== Metabolites detected in wheat (Triticum aestivum) anthers at the start of co-culture with Fusarium graminearum ==

Fertile anthers from flowering wheat were placed in co-culture with the head blight fungus Fusarium graminearum and sampled at the moment of inoculation, before the fungus could change them. Anthers are thought to help Fusarium head blight get started because they are an early site of infection. Metabolites were profiled by untargeted reverse-phase LC-MS in both ion modes and ranked by signal intensity.

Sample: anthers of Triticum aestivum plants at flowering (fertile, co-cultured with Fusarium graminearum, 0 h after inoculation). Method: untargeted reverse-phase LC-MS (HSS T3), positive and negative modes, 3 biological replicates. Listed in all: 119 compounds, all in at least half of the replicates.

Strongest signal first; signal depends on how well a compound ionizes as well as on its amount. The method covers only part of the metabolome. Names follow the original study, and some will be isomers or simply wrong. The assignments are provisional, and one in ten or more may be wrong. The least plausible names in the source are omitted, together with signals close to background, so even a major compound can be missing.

Valine; alpha-Linolenic acid; Malic acid; Proline; Adenosine; Phenylalanine; Phytosphingosine; Adenine; myo-Inositol; Stearic acid; Succinic acid; LPC 18:3; LPE 16:0; Glutamine; cis-Aconitic acid; Arginine; Tyrosine; Trigonelline; 1-Aminocyclopropanecarboxylic acid; Tryptophan; GABA; Deoxyadenosine; LPE 18:3; Gluconic acid; Sucrose; Serine.
Uridine; Asparagine; Histidine; Pyroglutamic acid; Threonine; MG 18:3; Pantothenic acid; Nicotinic acid; Guanosine; beta-Alanine; Methionine; Uracil; Glyceric acid; 2-Oxoadipic acid; Oleic acid; Azelaic acid; Nicotinamide; Pyridoxine; LPE 18:1; Tricin; Glutathione; PC 18:3_18:3; LPA 16:0; Thymidine; Lysine; LPC 18:1.
Val-Pro; Deoxyguanosine; Phosphate; S-Adenosylmethionine; 9-HOTrE; Val-Leu; Pipecolic acid; 3-Methyl-2-oxobutanoic acid; Inosine; 2-Aminoadipic acid; LPC 18:2; LPE 18:0; Glutathione disulfide; UMP; Xanthine; Ser-Leu; Indole-3-acetic acid; Ala-Val; LPC 16:0; Eriodictyol; Pyridoxal; S-Adenosylhomocysteine; PC 18:1_18:3; Cinnamic acid; Tryptamine; NAD+.
LPE 18:2; Val-Asp; 16-Hydroxyhexadecanoic acid; Vanillic acid; Val-Val; Val-Met; Orotic acid; p-Coumaroylputrescine; DG 18:2_18:2; Ala-Pro; AMP; Jasmonoylisoleucine; Val-Thr; Pseudouridine; Val-Trp; Val-Asn; Tyr-Pro; Traumatic acid; 13-HODE; LPA 18:1; Tyr-Gly; FAD; 1-Kestose; LPA 18:2; Behenic acid; Pyridoxamine.
Tyr-Val; Jasmonic acid; 5'-Methylthioadenosine; Thr-Pro; 1-Methylguanosine; Tyr-Lys; Tyr-Asp; Riboflavin; Thr-Tyr; 1-Methyladenosine; Trp-Phe; Tyr-His; Asn-Tyr; FMN; Glu-Phe.

Amino acids (valine, proline, phenylalanine, glutamine) and organic acids such as malic and succinic acid are among the strongest signals. Lipid-derived species are also prominent, including alpha-linolenic acid and several lysophospholipids carrying 18:3 chains (LPC 18:3, LPE 18:3), consistent with the linolenate-rich membranes of plant tissue. Intensities in untargeted LC-MS depend on how well each compound ionizes, so the ranking is not a direct measure of amount.